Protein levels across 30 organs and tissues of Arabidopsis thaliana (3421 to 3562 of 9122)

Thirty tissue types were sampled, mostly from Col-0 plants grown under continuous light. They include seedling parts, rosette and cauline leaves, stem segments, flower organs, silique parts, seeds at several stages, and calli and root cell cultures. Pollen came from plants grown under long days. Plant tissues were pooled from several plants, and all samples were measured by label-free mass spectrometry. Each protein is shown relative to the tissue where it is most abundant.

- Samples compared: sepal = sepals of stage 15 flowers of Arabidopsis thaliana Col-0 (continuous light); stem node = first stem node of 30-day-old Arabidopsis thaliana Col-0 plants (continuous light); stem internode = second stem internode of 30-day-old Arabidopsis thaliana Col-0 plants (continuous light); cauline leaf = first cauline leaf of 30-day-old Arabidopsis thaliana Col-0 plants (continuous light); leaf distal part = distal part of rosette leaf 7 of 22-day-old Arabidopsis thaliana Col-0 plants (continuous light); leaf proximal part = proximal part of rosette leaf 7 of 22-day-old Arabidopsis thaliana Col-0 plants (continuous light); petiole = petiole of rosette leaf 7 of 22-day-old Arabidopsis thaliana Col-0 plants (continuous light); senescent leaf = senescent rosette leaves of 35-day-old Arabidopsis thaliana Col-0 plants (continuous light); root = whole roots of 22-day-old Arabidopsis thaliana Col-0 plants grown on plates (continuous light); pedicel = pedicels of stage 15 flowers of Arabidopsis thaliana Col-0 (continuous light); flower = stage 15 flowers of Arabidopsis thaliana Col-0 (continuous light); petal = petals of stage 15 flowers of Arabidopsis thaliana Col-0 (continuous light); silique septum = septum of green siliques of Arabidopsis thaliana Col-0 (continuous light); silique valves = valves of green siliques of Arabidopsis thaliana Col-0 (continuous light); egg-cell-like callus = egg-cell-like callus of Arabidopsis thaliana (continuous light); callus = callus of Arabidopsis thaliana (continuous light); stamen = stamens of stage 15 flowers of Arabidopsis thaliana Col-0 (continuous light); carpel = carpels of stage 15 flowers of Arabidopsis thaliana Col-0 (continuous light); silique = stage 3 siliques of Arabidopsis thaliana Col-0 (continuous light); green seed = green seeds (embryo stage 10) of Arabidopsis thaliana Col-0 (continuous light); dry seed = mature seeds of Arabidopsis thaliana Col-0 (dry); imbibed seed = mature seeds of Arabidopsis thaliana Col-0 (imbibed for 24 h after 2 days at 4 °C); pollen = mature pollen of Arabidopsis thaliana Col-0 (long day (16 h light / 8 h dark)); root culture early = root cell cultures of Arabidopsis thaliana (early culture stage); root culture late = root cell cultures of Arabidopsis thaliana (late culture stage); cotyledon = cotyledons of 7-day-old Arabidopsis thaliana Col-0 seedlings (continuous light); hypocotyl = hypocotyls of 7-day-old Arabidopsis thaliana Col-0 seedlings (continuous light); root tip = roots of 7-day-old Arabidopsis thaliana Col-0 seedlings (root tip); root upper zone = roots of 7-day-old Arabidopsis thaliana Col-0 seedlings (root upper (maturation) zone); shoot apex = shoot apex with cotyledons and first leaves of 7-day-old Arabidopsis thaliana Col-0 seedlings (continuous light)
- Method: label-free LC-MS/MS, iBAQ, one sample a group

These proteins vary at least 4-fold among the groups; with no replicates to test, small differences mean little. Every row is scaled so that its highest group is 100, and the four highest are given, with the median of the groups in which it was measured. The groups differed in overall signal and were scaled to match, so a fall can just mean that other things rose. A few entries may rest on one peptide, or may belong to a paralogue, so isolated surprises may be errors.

- WHY3 (Single-stranded DNA-binding protein WHY3, chloroplastic); shoot apex (100), cotyledon (86), imbibed seed (76), cauline leaf (76), median of 30 (39)
- PP2AA2 (Serine/threonine-protein phosphatase 2A 65 kDa regulatory subunit A beta isoform); pollen (100), egg-cell-like callus (93), imbibed seed (88), sepal (73), median of 30 (47)
- TATA (Sec-independent protein translocase protein TATA, chloroplastic); cotyledon (100), leaf distal part (70), shoot apex (53), leaf proximal part (51), median of 28 (11)
- At5g64400 ((thale cress) hypothetical protein); senescent leaf (100), silique septum (71), root culture early (49), root tip (44), median of 30 (25)
- G6PD5 (Glucose-6-phosphate 1-dehydrogenase 5, cytoplasmic); pollen (100), root (57), senescent leaf (54), root culture late (49), median of 30 (25)
- At4g19720 (Glycosyl hydrolase family protein with chitinase insertion domain-containing protein); callus (100), green seed (7), root culture late (6), root upper zone (6), median of 22 (<1)
- AMT1-1 (Ammonium transporter 1 member 1); silique septum (100), leaf proximal part (63), senescent leaf (49), pedicel (28), median of 30 (9)
- ROS1 (DNA glycosylase/AP lyase ROS1); leaf distal part (100), leaf proximal part (98), cauline leaf (85), shoot apex (69), median of 30 (1)
- At1g54620 (Pectinesterase inhibitor domain-containing protein); pollen (100), stamen (6), flower (1), stem node (1), median of 12 (<1)
- UGT78D2 (Flavonol 3-O-glucosyltransferase); senescent leaf (100), petiole (57), root tip (51), root (48), median of 30 (19)
- ERDJ3A (DnaJ protein ERDJ3A); pollen (100), stamen (19), carpel (17), petal (8), median of 29 (4)
- CHAT ((Z)-3-hexen-1-ol acetyltransferase); sepal (100), silique valves (34), silique septum (8), flower (6), median of 18 (<1)
- BOP1 (Ribosome biogenesis protein BOP1 homolog); root culture early (100), root culture late (70), callus (33), root tip (30), median of 30 (4)
- DIR10 (Dirigent protein 10); root (100), root upper zone (71), root tip (64), hypocotyl (25), median of 14 (1)
- FOLB2 (Dihydroneopterin aldolase 2); root culture late (100), root culture early (40), cotyledon (40), pollen (25), median of 30 (10)
- At3g61260 (Uncharacterized protein At3g61260); silique valves (100), stem node (96), dry seed (92), cauline leaf (91), median of 30 (40)
- At5g47570 (NADH dehydrogenase [ubiquinone] 1 beta subcomplex subunit 8, mitochondrial); pollen (100), stamen (34), stem node (24), petiole (22), median of 30 (11)
- At5g13560 (At5g13560); dry seed (100), pollen (96), imbibed seed (80), green seed (50), median of 30 (12)
- RABA1F (Ras-related protein RABA1f); pollen (100), stamen (21), stem internode (19), silique valves (19), median of 30 (8)
- At5g66720 (Probable protein phosphatase 2C 80); cotyledon (100), leaf proximal part (79), shoot apex (76), leaf distal part (73), median of 30 (29)
- At1g66070 (Eukaryotic translation initiation factor 3 subunit J); pollen (100), dry seed (59), silique (34), green seed (29), median of 30 (15)
- GSTF12 (Glutathione S-transferase F12); senescent leaf (100), petiole (52), silique (24), root (19), median of 28 (3)
- At4g24805 ((thale cress) hypothetical protein); pollen (100), stamen (31), petal (17), root tip (13), median of 30 (6)
- At4g18030 (Probable methyltransferase PMT14); pedicel (100), leaf proximal part (89), root tip (81), silique (78), median of 30 (43)
- At1g63290 (Ribulose-phosphate 3-epimerase); dry seed (100), green seed (80), root culture late (79), pollen (79), median of 30 (30)
- At1g78040 (Pollen Ole e 1 allergen and extensin family protein); green seed (100), dry seed (59), leaf distal part (42), leaf proximal part (41), median of 30 (15)
- PRA1B3 (PRA1 family protein B3); pollen (100), dry seed (32), stamen (19), sepal (10), median of 24 (4)
- AT4G39960; cotyledon (100), shoot apex (87), cauline leaf (73), leaf distal part (68), median of 30 (20)
- At5g23890 (AT5G23890 protein); silique septum (100), silique valves (63), green seed (62), imbibed seed (59), median of 30 (38)
- NTF2 (Nuclear transport factor 2); pollen (100), imbibed seed (80), dry seed (70), leaf proximal part (63), median of 30 (31)
- COX1 (Cytochrome c oxidase subunit 1); pollen (100), stamen (51), root upper zone (25), callus (24), median of 29 (14)
- IP5P14 (Type II inositol polyphosphate 5-phosphatase 14); pollen (100), stamen (18), dry seed (8), flower (3), median of 30 (<1)
- At3g16220 (Uncharacterized protein At3g16220); dry seed (100), imbibed seed (100), green seed (18), cauline leaf (11), median of 29 (2)
- At1g43910 (AAA-ATPase At1g43910); callus (100), root culture late (69), egg-cell-like callus (30), green seed (23), median of 30 (5)
- ERD15 (Protein EARLY RESPONSIVE TO DEHYDRATION 15); root culture late (100), cauline leaf (96), leaf proximal part (80), shoot apex (80), median of 29 (39)
- SSL4 (Protein STRICTOSIDINE SYNTHASE-LIKE 4); silique valves (100), cotyledon (76), leaf proximal part (56), sepal (55), median of 29 (21)
- At5g41780 (Myosin heavy chain-like); pollen (100), stamen (8), root (2), stem node (1), median of 27 (<1)
- WSD9 (Wax ester synthase/diacylglycerol acyltransferase 9); stem node (100), stem internode (66), senescent leaf (1), silique septum (<1), median of 18 (<1)
- AAE13 (Malonate--CoA ligase); petal (100), root culture early (52), green seed (49), dry seed (48), median of 30 (16)
- AT3G62840; egg-cell-like callus (100), root culture early (89), callus (73), root culture late (58), median of 30 (23)
- At1g69030 (BSD domain-containing protein); pollen (100), stem internode (46), stem node (38), leaf distal part (26), median of 30 (15)
- RCE1 (NEDD8-conjugating enzyme Ubc12); stamen (100), petal (64), leaf proximal part (60), leaf distal part (59), median of 30 (32)
- TRE1 (Trehalase); silique septum (100), green seed (62), dry seed (36), imbibed seed (32), median of 30 (3)
- FOLD4 (Bifunctional protein FolD 4, chloroplastic); senescent leaf (100), leaf proximal part (72), callus (65), egg-cell-like callus (62), median of 30 (39)
- At5g38520 (AB hydrolase-1 domain-containing protein); leaf proximal part (100), cotyledon (100), cauline leaf (69), leaf distal part (47), median of 30 (6)
- At2g35765 (Uncharacterized protein); pollen (100), stamen (31), flower (4), petal (4), median of 17 (<1)
- MORF9 (Multiple organellar RNA editing factor 9, chloroplastic); shoot apex (100), cotyledon (89), petiole (75), leaf distal part (70), median of 30 (26)
- FMOGS-OX4 (Flavin-containing monooxygenase FMO GS-OX4); silique septum (100), silique valves (38), root upper zone (24), root tip (20), median of 30 (3)
- CYP71B26 (Cytochrome P450 71B26); silique valves (100), imbibed seed (69), green seed (59), dry seed (56), median of 29 (13)
- ETL1 (Protein CHROMATIN REMODELING 19); root culture early (100), root culture late (79), pedicel (6), egg-cell-like callus (6), median of 30 (1)
- RABG3C (Ras-related protein RABG3c); pollen (100), cotyledon (38), leaf proximal part (36), stamen (34), median of 30 (16)
- PER55 (Peroxidase 55); green seed (100), egg-cell-like callus (60), dry seed (35), imbibed seed (24), median of 23 (2)
- AHA11 (ATPase 11, plasma membrane-type); petal (100), pollen (99), cauline leaf (96), sepal (81), median of 30 (38)
- UGT71B7 (UDP-glycosyltransferase 71B7); silique valves (100), senescent leaf (73), imbibed seed (51), dry seed (50), median of 30 (10)
- VPS32.2 (Vacuolar protein sorting-associated protein 32 homolog 2); dry seed (100), pollen (91), silique septum (56), silique valves (56), median of 30 (17)
- At1g60000 (AT1G60000 protein); cotyledon (100), leaf distal part (68), shoot apex (63), leaf proximal part (46), median of 28 (6)
- XYN3 (Endo-1,4-beta-xylanase 3); stem node (100), stem internode (86), silique septum (74), root (22), median of 30 (3)
- At3g43540 (Initiation factor 4F subunit (DUF1350)); cotyledon (100), senescent leaf (91), shoot apex (87), cauline leaf (83), median of 30 (26)
- PFD2 (Prefoldin subunit 2); root culture early (100), pollen (100), egg-cell-like callus (89), silique (76), median of 30 (51)
- GGPPS1 (Heterodimeric geranylgeranyl pyrophosphate synthase large subunit 1, chloroplastic); cotyledon (100), shoot apex (74), leaf distal part (74), petiole (56), median of 28 (11)
- At1g64330 (At1g64330); dry seed (100), imbibed seed (52), stem internode (51), stem node (37), median of 30 (23)
- RIN1 (RuvB-like protein 1); egg-cell-like callus (100), root culture early (91), imbibed seed (71), callus (70), median of 30 (37)
- ATTI4 (Defensin-like protein 196); callus (100), dry seed (95), hypocotyl (94), root upper zone (65), median of 29 (14)
- At1g64010 (Putative serpin/serine protease inhibitor); imbibed seed (100), dry seed (65), green seed (10), pollen (<1), median of 9 (<1)
- At2g41970 (Probable protein kinase At2g41970); pollen (100), stamen (17), petal (3), root tip (3), median of 20 (<1)
- UGT84A3 (UDP-glycosyltransferase 84A3); silique valves (100), silique septum (82), sepal (73), senescent leaf (65), median of 29 (9)
- TGD5 (Protein TRIGALACTOSYLDIACYLGLYCEROL 5, chloroplastic); cotyledon (100), shoot apex (91), cauline leaf (85), leaf distal part (77), median of 30 (29)
- GPAT6 (Glycerol-3-phosphate 2-O-acyltransferase 6); petal (100), stamen (39), flower (21), sepal (11), median of 28 (<1)
- At1g68300 ((thale cress) hypothetical protein); senescent leaf (100), root upper zone (92), root (73), petiole (55), median of 30 (32)
- UXS6 (UDP-glucuronic acid decarboxylase 6); stem internode (100), stem node (65), silique septum (28), root culture late (24), median of 30 (4)
- CPA (N-carbamoylputrescine amidase); silique septum (100), senescent leaf (96), cotyledon (78), root upper zone (77), median of 30 (45)
- LCR32 (Putative defensin-like protein 150); pollen (100), stamen (17), stem node (2), egg-cell-like callus (2), median of 14 (<1)
- At1g50920 (Nucleolar GTP-binding protein 1); root culture early (100), root culture late (71), root tip (31), root upper zone (27), median of 30 (8)
- CYP97B3 (Cytochrome P450 97B3, chloroplastic); cauline leaf (100), cotyledon (68), leaf proximal part (59), senescent leaf (57), median of 30 (10)
- HON5; silique septum (100), callus (85), egg-cell-like callus (84), imbibed seed (75), median of 29 (40)
- AMC9 (Metacaspase-9); petal (100), green seed (46), stamen (45), silique septum (39), median of 30 (3)
- AT2G47960; pollen (100), leaf proximal part (38), imbibed seed (37), silique septum (37), median of 30 (23)
- At2g16630 (Uncharacterized protein At2g16630); silique valves (100), silique septum (84), pedicel (38), sepal (27), median of 30 (9)
- RKL1 (Probable inactive receptor kinase At1g48480); petal (100), stamen (75), silique (43), carpel (43), median of 30 (10)
- HPD (4-hydroxyphenylpyruvate dioxygenase); senescent leaf (100), silique valves (98), sepal (79), silique septum (61), median of 30 (15)
- At3g49540 ((thale cress) hypothetical protein); pollen (100), stamen (16), carpel (4), flower (3), median of 13 (<1)
- HMGB4 (High mobility group B protein 4); root culture early (100), carpel (61), silique (53), green seed (51), median of 30 (25)
- MCM4 (DNA replication licensing factor MCM4); shoot apex (100), egg-cell-like callus (39), root culture early (39), root culture late (26), median of 30 (4)
- TIM44-2 (Mitochondrial import inner membrane translocase subunit TIM44-2); root culture early (100), pollen (70), root culture late (61), callus (60), median of 30 (33)
- EXPA10 (Expansin-A10); silique valves (100), silique septum (49), hypocotyl (13), sepal (12), median of 22 (3)
- CYP71B12 (Cytochrome P450 71B12); silique septum (100), silique valves (96), leaf proximal part (24), cauline leaf (17), median of 30 (2)
- AVPL1 (Pyrophosphate-energized membrane proton pump 2); pollen (100), dry seed (58), imbibed seed (53), stamen (47), median of 30 (27)
- PKP3 (Plastidial pyruvate kinase 3, chloroplastic); pollen (100), cotyledon (69), leaf proximal part (55), leaf distal part (44), median of 30 (26)
- DRG1 (Developmentally-regulated G-protein 1); pollen (100), cotyledon (86), stem node (72), root upper zone (68), median of 30 (42)
- CINV1 (Alkaline/neutral invertase CINV1); root culture early (100), root (97), root tip (85), root upper zone (84), median of 30 (28)
- RPN9B (26S proteasome non-ATPase regulatory subunit 13 homolog B); egg-cell-like callus (100), root culture late (92), dry seed (52), root culture early (45), median of 30 (26)
- GYRA (DNA gyrase subunit A, chloroplastic/mitochondrial); egg-cell-like callus (100), root culture early (97), root culture late (71), shoot apex (64), median of 30 (23)
- At3g02900 (Low-density receptor-like protein); pollen (100), green seed (95), silique (44), cotyledon (39), median of 30 (23)
- RPS15AD (Small ribosomal subunit protein uS8x); imbibed seed (100), pollen (98), root culture early (73), callus (69), median of 30 (43)
- TET7 (Tetraspanin-7); pollen (100), petal (23), stamen (21), stem internode (21), median of 30 (9)
- ChiC (Class V chitinase); senescent leaf (100), imbibed seed (94), root (65), root upper zone (55), median of 29 (4)
- CER3 (Very-long-chain aldehyde decarbonylase CER3); pedicel (100), silique (54), carpel (51), silique septum (38), median of 30 (4)
- UGT76B1 (UDP-glycosyltransferase 76B1); callus (100), root tip (52), root upper zone (50), root culture late (29), median of 29 (<1)
- RZ1A (Glycine-rich RNA-binding protein RZ1A); root culture late (100), root culture early (88), egg-cell-like callus (84), imbibed seed (59), median of 30 (42)
- At2g30720 (Uncharacterized protein At2g30720); pollen (100), stamen (36), silique septum (25), senescent leaf (25), median of 30 (10)
- SAMC1 (S-adenosylmethionine carrier 1, chloroplastic/mitochondrial); cotyledon (100), cauline leaf (56), shoot apex (54), leaf distal part (43), median of 30 (11)
- At2g02160 (Zinc finger CCCH domain-containing protein 17); root culture early (100), root culture late (51), carpel (9), petal (9), median of 30 (5)
- At2g02570 (Nucleic acid binding/RNA binding protein); root culture early (100), root culture late (76), dry seed (29), callus (28), median of 30 (12)
- NUDT19 (Nudix hydrolase 19, chloroplastic); pollen (100), stamen (33), petal (24), pedicel (22), median of 30 (15)
- PYL1 (Abscisic acid receptor PYL1); cotyledon (100), leaf distal part (94), petiole (93), shoot apex (91), median of 30 (33)
- KIN1 (Stress-induced protein KIN1); stamen (100), green seed (71), pedicel (22), flower (21), median of 22 (5)
- CYP81F4 (Cytochrome P450 81F4); root (100), root upper zone (80), root tip (50), hypocotyl (21), median of 29 (<1)
- KCS8 (3-ketoacyl-CoA synthase 8); root culture early (100), shoot apex (22), green seed (11), cotyledon (6), median of 30 (2)
- At1g50450 (Saccharopine dehydrogenase NADP binding domain-containing protein); cotyledon (100), cauline leaf (84), leaf distal part (55), shoot apex (50), median of 30 (8)
- TS2 (Threonine synthase 2, chloroplastic); silique septum (100), hypocotyl (83), carpel (46), egg-cell-like callus (38), median of 30 (22)
- ACLB-1 (ATP-citrate synthase beta chain protein 1); imbibed seed (100), green seed (83), stem internode (76), dry seed (76), median of 30 (51)
- At5g21060 (Homoserine dehydrogenase); pollen (100), imbibed seed (87), cotyledon (78), leaf distal part (66), median of 30 (35)
- APRR1 (Two-component response regulator-like APRR1); pollen (100), root culture early (4), flower (4), petal (3), median of 25 (<1)
- AAO (L-ascorbate oxidase); cauline leaf (100), silique valves (98), petal (91), sepal (82), median of 30 (17)
- ACP3 (Acyl carrier protein 3, chloroplastic); green seed (100), dry seed (72), imbibed seed (58), root upper zone (48), median of 30 (21)
- MO2 (Monooxygenase 2); senescent leaf (100), callus (36), root culture late (34), root (33), median of 30 (6)
- At5g48220 (indole-3-glycerol-phosphate synthase); cotyledon (100), leaf proximal part (84), cauline leaf (83), leaf distal part (78), median of 30 (12)
- PNSL3 (Photosynthetic NDH subunit of lumenal location 3, chloroplastic); cauline leaf (100), leaf proximal part (81), leaf distal part (75), cotyledon (67), median of 27 (4)
- AT3G15690; green seed (100), silique valves (26), cauline leaf (20), cotyledon (19), median of 30 (10)
- At1g66130 (NAD(P)-binding Rossmann-fold superfamily protein); cauline leaf (100), silique valves (90), cotyledon (83), leaf distal part (72), median of 30 (22)
- RALFL19 (Protein RALF-like 19); pollen (100), stamen (19), flower (5), petal (4), median of 8 (4)
- At2g34160 (Uncharacterized protein At2g34160); dry seed (100), pollen (98), imbibed seed (70), silique septum (69), median of 30 (19)
- GGR (Heterodimeric geranylgeranyl pyrophosphate synthase small subunit, chloroplastic); cauline leaf (100), cotyledon (88), leaf proximal part (74), leaf distal part (74), median of 30 (19)
- AT5G46020; carpel (100), dry seed (88), pedicel (76), silique (56), median of 30 (22)
- EPSIN1 (Clathrin interactor EPSIN 1); pollen (100), stem internode (49), stem node (42), stamen (34), median of 30 (25)
- XXT1 (Xyloglucan 6-xylosyltransferase 1); pollen (100), stamen (18), petiole (15), silique (15), median of 30 (7)
- At1g44820 (At1g44820); silique valves (100), sepal (67), senescent leaf (61), dry seed (52), median of 30 (23)
- STR10 (Rhodanese-like domain-containing protein 10); cauline leaf (100), cotyledon (71), silique valves (70), senescent leaf (66), median of 30 (6)
- At3g51660 (LS1-like protein); senescent leaf (100), leaf proximal part (85), cauline leaf (46), leaf distal part (23), median of 29 (2)
- VTE4 (Tocopherol O-methyltransferase, chloroplastic); senescent leaf (100), silique valves (88), petal (85), sepal (85), median of 30 (20)
- At4g18930 (Cyclic phosphodiesterase); root culture late (100), callus (59), pollen (40), root tip (35), median of 30 (17)
- PDX12 (Pyridoxal 5'-phosphate synthase-like subunit PDX1.2); egg-cell-like callus (100), root culture early (61), pollen (49), leaf distal part (45), median of 30 (26)
- XXT2 (Xyloglucan 6-xylosyltransferase 2); pollen (100), root tip (30), pedicel (28), petiole (27), median of 30 (15)
- At1g67750 (Probable pectate lyase 5); hypocotyl (100), silique septum (82), pedicel (54), silique valves (49), median of 28 (11)
- HAT (Zinc finger BED domain-containing protein DAYSLEEPER); petal (100), imbibed seed (97), dry seed (97), silique septum (92), median of 30 (56)
- At5g67630 (RuvB-like helicase); egg-cell-like callus (100), callus (75), root culture early (68), imbibed seed (56), median of 30 (27)
- RALF23 (Rapid alkalinization factor 23); silique septum (100), silique valves (95), callus (70), green seed (37), median of 30 (11)
- APP2 (Aminopeptidase P2); cotyledon (100), cauline leaf (97), leaf proximal part (89), leaf distal part (69), median of 30 (15)
- At4g09620 (Uncharacterized protein At4g09620); cauline leaf (100), cotyledon (69), silique valves (60), shoot apex (45), median of 30 (11)
- STP2 (Sugar transport protein 2); pollen (100), stamen (6), flower (1), petal (<1), median of 15 (<1)
- OEP37 (Outer envelope pore protein 37, chloroplastic); dry seed (100), green seed (93), egg-cell-like callus (84), leaf proximal part (55), median of 30 (37)
- At3g17160 (At3g17160); callus (100), egg-cell-like callus (58), silique (55), root culture early (54), median of 29 (5)